Sinapoyl malate

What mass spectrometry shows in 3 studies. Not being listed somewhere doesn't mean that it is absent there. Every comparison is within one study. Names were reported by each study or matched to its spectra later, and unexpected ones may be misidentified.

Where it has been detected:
leaf (Arabidopsis thaliana) | 2 studies
leaf (Arabidopsis thaliana with Pseudomonas syringae) | 1 study
rosette (Arabidopsis thaliana) | 1 study

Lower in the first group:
P. syringae infection 12 h vs 0 h, Col-0 [rosette leaves of four-week-old Arabidopsis thaliana plants]: 4.7x (n=6)